Bile acids in jejunal contents of PEDV-challenged piglets pretreated with Lactobacillus reuteri

Neonatal piglets were dosed orally with Lactobacillus reuteri strain GZ-1, isolated from piglet jejunum, for five days and then infected with porcine epidemic diarrhea virus (PEDV), a coronavirus that destroys small-intestinal villi. Jejunal contents were collected from piglets that developed severe disease, or on day 7 after challenge from the others, and bile acids were measured by targeted LC-MS/MS. L. reuteri carries bile salt hydrolase, which removes glycine or taurine from conjugated bile acids. In culture, the study reported that this strain converts hyocholic acid to hyodeoxycholic acid (HDCA). This departs from the usual view that HDCA is made by 7α-dehydroxylating gut bacteria; no 7α-dehydroxylase gene was identified in this strain.

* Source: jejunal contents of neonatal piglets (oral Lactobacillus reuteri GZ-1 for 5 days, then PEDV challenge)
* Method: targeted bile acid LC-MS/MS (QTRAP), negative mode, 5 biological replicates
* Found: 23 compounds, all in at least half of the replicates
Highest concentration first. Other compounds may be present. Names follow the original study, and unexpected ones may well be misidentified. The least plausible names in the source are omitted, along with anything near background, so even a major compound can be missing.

1. Chenodeoxycholic acid
2. Taurochenodeoxycholic acid
3. Glycochenodeoxycholic acid
4. Glycohyocholic acid
5. Hyocholic acid
6. Tauro-gamma-muricholic acid
7. Hyodeoxycholic acid
8. Taurohyodeoxycholic acid
9. Cholic acid
10. beta-Muricholic acid
11. Tauro-omega-muricholic acid
12. Tauroursodeoxycholic acid
13. omega-Muricholic acid
14. Deoxycholic acid
15. Ursodeoxycholic acid
16. Tauro-alpha-muricholic acid
17. Taurocholic acid
18. Murideoxycholic acid
19. Taurodeoxycholic acid
20. Allocholic acid
21. Taurolithocholic acid
22. Glycodeoxycholic acid
23. alpha-Muricholic acid

Unconjugated chenodeoxycholic acid is the largest single bile acid, closely followed by its taurine and glycine conjugates. Hyocholic acid, hyodeoxycholic acid and the conjugated hyocholic-acid species together account for much of the rest. Sampling times differed between animals depending on disease severity, which can affect intestinal bile acid levels.